# CE 20:1

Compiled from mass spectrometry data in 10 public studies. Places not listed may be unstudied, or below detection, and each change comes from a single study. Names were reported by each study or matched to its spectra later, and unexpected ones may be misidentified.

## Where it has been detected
  blood plasma (Homo sapiens) — 3 studies
  blood plasma (Gadus morhua) — 1 study
  Huh7 cells (Homo sapiens) — 1 study
  SH-SY5Y cells (Homo sapiens) — 1 study
  blood serum (Homo sapiens) — 1 study
  EO771 cells (Mus musculus) — 1 study
  retina (Mus musculus) — 1 study
  blubber (Tursiops truncatus) — 1 study

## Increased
  EDTA blood plasma of adults | 6 months after COVID-19 hospitalization vs healthy controls | 1.9-fold (n=28)

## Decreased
  serum of hospitalized COVID-19 patients | moderate vs mild COVID-19 | 2.2-fold (n=16)